Title: Metabolites named in whole-grain flour of durum wheat (Triticum turgidum subsp. durum) by positive-mode LC-MS

Whole-grain flour was extracted from about two hundred durum wheat accessions, mostly landraces from a global germplasm panel, grown in a field trial in northern Italy over three seasons. The study looked for grain metabolites that vary with free asparagine, the amino acid that reacts with sugars during baking or frying to form acrylamide. Extracts were profiled by reverse-phase liquid chromatography with high-resolution mass spectrometry in positive ion mode.

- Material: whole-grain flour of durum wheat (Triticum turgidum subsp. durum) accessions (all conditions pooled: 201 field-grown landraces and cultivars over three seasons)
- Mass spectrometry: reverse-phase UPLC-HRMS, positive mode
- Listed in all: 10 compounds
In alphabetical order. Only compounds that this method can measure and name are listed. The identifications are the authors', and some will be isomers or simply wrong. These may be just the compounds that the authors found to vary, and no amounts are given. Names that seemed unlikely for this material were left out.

- Alanine
- Arginine
- Glutamine
- Glycine
- Leucine
- Phenylalanine
- Proline
- Serine
- Tryptophan
- Tyrosine

Every name here is a common proteinogenic amino acid that occurs free in cereal grain. They include amide and nitrogen-rich amino acids such as glutamine and arginine, alongside aromatic ones such as phenylalanine, tyrosine and tryptophan. The list gives names only, without amounts, so it says nothing about which compounds are most abundant.